TG 14:0_18:0_18:1

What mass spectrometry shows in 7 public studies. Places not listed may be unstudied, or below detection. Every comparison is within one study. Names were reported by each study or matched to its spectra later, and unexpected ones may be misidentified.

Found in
diabetic foot ulcer (Homo sapiens with Staphylococcus aureus); 1 study
NCI-H460 cells (Homo sapiens); 1 study
blood plasma (Mus musculus); 1 study
skin (Mus musculus); 1 study
milk (Mus musculus); 1 study
backfat (Sus scrofa); 1 study
larva (Tenebrio molitor); 1 study